== Positive-mode metabolites in human plasma after 58 versus 10 hours of fasting ==

Healthy young volunteers fasted for 58 hours, drinking only calorie-free drinks, and gave morning blood at 10 and 58 hours of fasting. Plasma was separated and quenched in cold methanol, and polar metabolites were measured by hydrophilic interaction LC-MS in positive ion mode. Acylcarnitines carry fatty acids into mitochondria for beta-oxidation, which becomes a main fuel source when food is withheld.

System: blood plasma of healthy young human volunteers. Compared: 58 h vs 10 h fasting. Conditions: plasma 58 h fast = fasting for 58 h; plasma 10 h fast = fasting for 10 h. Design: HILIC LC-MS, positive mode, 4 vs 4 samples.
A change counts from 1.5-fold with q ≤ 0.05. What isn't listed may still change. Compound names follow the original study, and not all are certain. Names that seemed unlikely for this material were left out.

Of 35 compounds tested, 3 were higher and none lower in “plasma 58 h fast” than in “plasma 10 h fast”.

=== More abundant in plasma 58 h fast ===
CAR 14:0	10×, 4/4 agree
CAR 12:0	6.9×, 4/4 agree
N-Acetylcarnosine	5.1×, 4/4 agree

Tetradecanoyl- and dodecanoylcarnitine rise most, reflecting greater fatty acid delivery to mitochondria during prolonged fasting. N-Acetylcarnosine also increases.